PE O-38:4

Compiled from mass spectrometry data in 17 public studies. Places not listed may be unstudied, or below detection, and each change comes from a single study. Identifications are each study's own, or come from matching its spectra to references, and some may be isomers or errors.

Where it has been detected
blood plasma (Homo sapiens) [3 studies]
blood serum (Homo sapiens) [3 studies]
young adult (Caenorhabditis elegans) [1 study]
CHO-K1 cells (Cricetulus griseus) [1 study]
esophageal squamous cell carcinoma cells (Homo sapiens) [1 study]
OVCAR-8 cells (Homo sapiens) [1 study]
C2C12 cells (Mus musculus) [1 study]
renal proximal tubule cells (Mus musculus) [1 study]
inner ear (Mus musculus) [1 study]
brown adipose tissue (Mus musculus) [1 study]
cerebral cortex (Mus musculus) [1 study]
liver (Mus musculus) [1 study]

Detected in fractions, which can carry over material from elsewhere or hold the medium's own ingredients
BV-2 cells, culture medium (Mus musculus) [1 study]

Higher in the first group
mouse C2C12 cells | Scd1 knockout vs wild type, both differentiated for 96 h | 2.5× (n=3)
mouse C2C12 cells | Scd1 knockout vs wild type, both differentiated with 10 µM oleic acid | 2.5× (n=3)

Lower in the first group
mouse C2C12 cells | brown adipocyte-like differentiation (96 h) vs undifferentiated, wild type | 1.8× (n=3)